Metabolites detected by GC-MS in Vibrio parahaemolyticus cells grown in M9 medium

Florfenicol-sensitive and laboratory-evolved florfenicol-resistant strains of the marine pathogen Vibrio parahaemolyticus were grown in M9 minimal medium. Cells were extracted in cold methanol and analysed by gas chromatography-mass spectrometry after chemical derivatization. Florfenicol is a fluorinated relative of chloramphenicol that blocks bacterial protein synthesis by binding the 50S ribosomal subunit. The names come from all strains and conditions together and carry no amounts.

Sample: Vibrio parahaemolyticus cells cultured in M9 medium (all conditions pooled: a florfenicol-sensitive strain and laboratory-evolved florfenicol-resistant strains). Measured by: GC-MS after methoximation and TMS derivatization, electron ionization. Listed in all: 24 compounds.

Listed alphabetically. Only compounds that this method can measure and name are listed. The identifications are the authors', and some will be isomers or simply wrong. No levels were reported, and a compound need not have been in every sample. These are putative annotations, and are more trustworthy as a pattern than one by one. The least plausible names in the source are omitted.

  Adenosine
  AMP
  Aspartic acid
  Citric acid
  Cytidine
  Fumaric acid
  Glutamic acid
  Glutamine
  Glycine
  Lactic acid
  Lauric acid
  Malic acid
  Myristic acid
  Nicotinamide
  Oleic acid
  Ornithine
  Palmitic acid
  Proline
  Stearic acid
  Succinic acid
  Tryptophan
  Tyrosine
  UMP
  Valine

The list covers central metabolism broadly: the citric acid cycle intermediates citrate, succinate, fumarate and malate, along with lactate, several amino acids, and nucleosides and nucleotides such as adenosine, AMP and UMP. The fatty acids, including lauric, myristic, palmitic and stearic acids, probably come largely from membrane lipids. Library matching by mass spectrum may not tell oleic acid apart from other C18:1 isomers that are common in bacteria.